TG 18:1_31:1

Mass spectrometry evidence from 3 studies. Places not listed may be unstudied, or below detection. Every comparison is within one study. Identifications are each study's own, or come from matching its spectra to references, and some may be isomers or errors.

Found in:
* breast cancer cell lines (Homo sapiens): 1 study
* EO771 cells (Mus musculus): 1 study
* blubber (Tursiops truncatus): 1 study

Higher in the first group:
* palmitoleic acid (5 µM, 2 days) vs DMSO — mouse EO771 breast cancer cells — 2.8× (n=3)